== PE 32:1 ==

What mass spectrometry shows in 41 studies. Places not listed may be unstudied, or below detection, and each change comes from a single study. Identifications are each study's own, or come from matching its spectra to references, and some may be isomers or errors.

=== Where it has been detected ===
  cultured cells (Saccharomyces cerevisiae) | 3 studies
  Huh7 cells (Homo sapiens) | 2 studies
  liver (Mus musculus) | 2 studies
  cultured cells (Pseudomonas aeruginosa) | 2 studies
  cultured cells (Bacteroides fragilis) | 1 study
  cultured cells (Bordetella pertussis) | 1 study
  milk (Bubalus bubalis) | 1 study
  young adult (Caenorhabditis elegans) | 1 study
  adult (Caenorhabditis elegans) | 1 study
  lung (Canis lupus familiaris) | 1 study
  lung (Canis lupus familiaris with Toxocara canis) | 1 study
  iPSC-derived neural cells (Homo sapiens) | 1 study
  iPSC-derived brain organoids (Homo sapiens) | 1 study
  heart left ventricle (Homo sapiens) | 1 study
  neuroblastoma PDX-derived organoid cells (Homo sapiens) | 1 study
  A549 cells (Homo sapiens) | 1 study
  breast milk (Homo sapiens) | 1 study
  colorectal cancer organoids (Homo sapiens) | 1 study
  milk (Homo sapiens) | 1 study
  esophageal squamous cell carcinoma cells (Homo sapiens) | 1 study
  brain organoids (Homo sapiens) | 1 study
  OVCAR-8 cells (Homo sapiens) | 1 study
  sperm (Mus musculus) | 1 study
  gastrocnemius muscle (Mus musculus) | 1 study
  feces (Mus musculus) | 1 study
  4T1 tumor (Mus musculus) | 1 study
  C2C12 cells (Mus musculus) | 1 study
  hepatocytes (Mus musculus) | 1 study
  heart (Mus musculus) | 1 study
  inner ear (Mus musculus) | 1 study
  brown adipose tissue (Mus musculus) | 1 study
  cerebral cortex (Mus musculus) | 1 study
  cultured cells (Mycolicibacterium smegmatis) | 1 study
  ovary (Mytilus edulis) | 1 study
  testis (Mytilus edulis) | 1 study
  cultured cells (Schizosaccharomyces pombe) | 1 study
  oocytes (Sus scrofa) | 1 study
  ocean water column (microbial community) | 1 study

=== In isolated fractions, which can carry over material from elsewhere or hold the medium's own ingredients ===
  cultured cells, extracellular vesicles (Bacillus cereus) | 1 study

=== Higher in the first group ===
  mouse C2C12 cells; brown adipocyte-like differentiation (96 h) vs undifferentiated, wild type: 1.6-fold (n=3)
  human OVCAR-8 ovarian carcinoma cells; MBOAT7 sgRNA vs non-targeting sgRNA, both with MMD overexpression: 1.6-fold (n=3)